Metabolites detected in fasting morning urine of adults without diabetic kidney disease (negative-mode LC-MS)

Fasting morning mid-stream urine was collected from adult participants without diabetic kidney disease. These controls were recruited alongside patients with type 2 diabetes, and the records do not make clear whether they are healthy people or diabetics with normal kidney function. The urine was profiled by untargeted reverse-phase liquid chromatography–mass spectrometry in negative ion mode, which favours acids, sulfates and glucuronides.

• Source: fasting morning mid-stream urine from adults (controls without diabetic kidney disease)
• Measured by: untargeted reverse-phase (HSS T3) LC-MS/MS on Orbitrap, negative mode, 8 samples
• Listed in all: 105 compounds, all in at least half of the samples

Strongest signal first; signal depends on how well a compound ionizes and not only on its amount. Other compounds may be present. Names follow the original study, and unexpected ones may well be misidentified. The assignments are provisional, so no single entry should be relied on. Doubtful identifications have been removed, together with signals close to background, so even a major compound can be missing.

• Phenylacetylglutamine
• Phenol sulfate
• Threonic acid
• Gluconic acid
• Methylpyrogallol sulfate
• Citric acid
• Pseudouridine
• Ribonic acid
• Azelaic acid
• Xylose
• Uric acid
• Creatinine
• 4-Vinylphenol sulfate
• 4-Hydroxyhippuric acid
• 3-Hydroxyhippuric acid
• Androsterone sulfate
• Citramalic acid
• Pantothenic acid
• Aconitic acid
• Sebacic acid
• p-Cresol glucuronide
• Suberic acid
• 3-(3-Hydroxyphenyl)propionic acid sulfate
• 3-Hydroxyisobutyric acid
• 4-Pyridoxic acid
• Indolelactic acid
• 2-Methylcitric acid
• Homovanillic acid sulfate
• Methylsuccinic acid
• 1-Methyluric acid
• Imidazolelactic acid
• Enterolactone 3'-glucuronide
• 3-Hydroxy-3-methylglutaric acid
• Sorbitol
• Dehydroepiandrosterone sulfate
• Pimelic acid
• Methylmalonic acid
• Butyrylglycine
• 3-Hydroxyglutaric acid
• Hippuric acid
• N-Acetylleucine
• N-Acetylasparagine
• 1,3-Dimethyluric acid
• N-Acetylaspartic acid
• Arabitol
• Homovanillic acid
• Quinic acid
• Dihydroferulic acid 4-O-sulfate
• N-Acetylarginine
• 2-Oxoglutaric acid
• Succinic acid
• N-Acetylthreonine
• 3-Methylhistidine
• 3-Methylglutaric acid
• N-Acetylglutamine
• p-Cresol sulfate
• 2-Methylbutyrylglycine
• Indoxyl glucuronide
• 3-Methoxy-4-hydroxyphenylglycol sulfate
• 2-Furoylglycine
• Phenyl glucuronide
• 4-Acetamidobutanoic acid
• Tiglylglycine
• 1,3,7-Trimethyluric acid
• 1-Methylguanosine
• Dihydrocaffeic acid 3-sulfate
• Saccharin
• Isovalerylglycine
• 2-Hydroxyphenylacetic acid
• Isobutyrylglycine
• 3-Hydroxysebacic acid
• Hexanoylglycine
• N-Acetylphenylalanine
• Adipic acid
• Ketoleucine
• Phenylacetic acid
• Malic acid
• Lysine
• 2-Hydroxy-3-methylbutyric acid
• N4-Acetylcytidine
• 2-Aminoadipic acid
• Glucaric acid
• Serine
• Ethylmalonic acid
• N-Acetyltyrosine
• 2-Oxobutanoic acid
• CMPF
• 2-Hydroxyisocaproic acid
• 2-Hydroxyisobutyric acid
• N-Acetyltryptophan
• Tyramine O-sulfate
• Enterolactone
• Suberylglycine
• Vanillic acid
• 3-Methylglutaconic acid
• 3-Aminoisobutyric acid
• Glutaric acid
• gamma-Glu-Ala
• Quinolinic acid
• Acesulfame
• 3-Methyl-2-oxovaleric acid
• 3-Hydroxydecanoic acid
• 3-Hydroxyoctanoic acid
• 3-Hydroxysuberic acid
• 5-Aminopentanoic acid

Phenylacetylglutamine and phenol sulfate lead the list. Both are host conjugates of compounds made by gut bacteria from dietary amino acids, and the hydroxyhippuric acids and sulfated phenolic acids further down have similar origins. Diet and lifestyle leave clear traces: caffeine breakdown products (methyluric acids), the artificial sweeteners saccharin and acesulfame, and lignan-derived enterolactone.